# TG 16:0_17:1_18:1

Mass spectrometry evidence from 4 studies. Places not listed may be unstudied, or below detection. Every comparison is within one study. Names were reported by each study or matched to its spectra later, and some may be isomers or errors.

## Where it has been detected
gingiva (Homo sapiens) — 1 study
liver (Mus musculus) — 1 study
backfat (Sus scrofa) — 1 study

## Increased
HSV-1 infection (18 h) vs mock [GM-CSF bone marrow-derived dendritic cells from C57BL/6J mice]: 1.9-fold (n=5)